Title: S-Cysteinosuccinic acid

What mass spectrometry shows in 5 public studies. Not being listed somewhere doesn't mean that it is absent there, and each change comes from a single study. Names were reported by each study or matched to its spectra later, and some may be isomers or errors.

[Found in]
hemolymph (Drosophila melanogaster)  1 study
heart (Homo sapiens)  1 study
colon (Homo sapiens)  1 study
monocytes (Homo sapiens)  1 study
blood plasma (Homo sapiens)  1 study

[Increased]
FH-deficient RCC vs FH-wildtype RCC — human blood plasma — 23-fold (n=10)